# Thr-Val

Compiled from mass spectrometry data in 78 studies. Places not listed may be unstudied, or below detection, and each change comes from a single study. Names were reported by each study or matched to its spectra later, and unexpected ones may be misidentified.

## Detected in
- feces (Homo sapiens) [13 studies]
- feces (Mus musculus) [10 studies]
- colon contents (Mus musculus) [5 studies]
- saliva (Homo sapiens) [3 studies]
- cecal contents (Mus musculus) [3 studies]
- blood serum (Homo sapiens) [2 studies]
- cultured cells (Klebsiella pneumoniae) [2 studies]
- liver (Mus musculus) [2 studies]
- feces (Rattus norvegicus) [2 studies]
- intestinal contents (Acrossocheilus fasciatus) [1 study]
- cultured cells (Alexandrium pacificum) [1 study]
- feces (Andrias davidianus) [1 study]
- whole body (Anopheles coluzzii with Plasmodium falciparum) [1 study]
- hindgut (Apis mellifera) [1 study]
- fruiting body (Auricularia heimuer) [1 study]
- cultured cells (Bacillus siamensis) [1 study]
- rumen fluid (Capra hircus) [1 study]
- seed (Chenopodium album) [1 study]
- seed (Chenopodium formosanum) [1 study]
- seed (Chenopodium quinoa) [1 study]
- leaf (Chimonobambusa quadrangularis) [1 study]
- intestine (Ctenopharyngodon idella) [1 study]
- intestinal contents (Gallus gallus) [1 study]
- cecal contents (Gallus gallus) [1 study]
- jejunal contents (Gallus gallus) [1 study]
- cultured cells (Helicobacter pylori) [1 study]
- colorectum (Homo sapiens) [1 study]
- cultured cells (Microcystis aeruginosa) [1 study]
- intestinal contents (Micropterus salmoides) [1 study]
- feces (Mus musculus with Romboutsia ilealis) [1 study]
- MPC-5 cells (Mus musculus) [1 study]
- heart left ventricle (Mus musculus) [1 study]
- feces (Mus musculus with Saccharomyces boulardii) [1 study]
- colon (Mus musculus) [1 study]
- colonic contents (Mus musculus) [1 study]
- feces (Rhinolophus ferrumequinum) [1 study]
- intestinal contents (Siniperca chuatsi) [1 study]
- colon contents (Sus scrofa) [1 study]
- mycelium (Verticillium dahliae) [1 study]
- cane (Vitis vinifera) [1 study]
- forest soil (microbial community) [1 study]
- fermented vegetable (microbial community with Brassica napus with Allium chrysanthum) [1 study]

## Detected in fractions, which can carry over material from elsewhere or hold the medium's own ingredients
- cultured cells, culture medium (Akkermansia muciniphila) [1 study]
- cell suspension culture, soluble fraction (Arabidopsis thaliana) [1 study]
- leaf, nanovesicles (Eruca vesicaria subsp. sativa) [1 study]
- cultured cells, culture medium (Gordonia sp. HAEJ-1) [1 study]
- cultured cells, culture medium (Lacticaseibacillus rhamnosus) [1 study]
- cultured cells, culture medium (Leucobacter sp. HA-1 with Gordonia sp. HAEJ-1) [1 study]
- cultured cells, culture medium (Pseudarthrobacter oxydans) [1 study]

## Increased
- Leucobacter sp. HA-1 grown vs uninoculated, in medium with Bacillus sp. HC-1 lysate, in culture supernatant of 1/10 LB medium supplemented with Bacillus sp. HC-1 cell-lysate supernatant: 1.7-fold (n=3)
- uric acid (6400 µmol/L, 48 h) vs MRS medium alone, in conditioned MRS medium of Lacticaseibacillus rhamnosus M2b cultures: 1.9-fold (n=6)
- 1% mucin in drinking water (1 month) vs normal water, in feces of male C57BL/6N mice: 3.4-fold (n=5)

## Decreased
- intestinal Muc2 knockout vs wild type, both with cerulein-induced acute pancreatitis, in cecal contents of mice: 2.3-fold (n=5)
- cefaclor exposure vs no antibiotic, in feces of male C57BL/6J mice: 1.8-fold (n=10)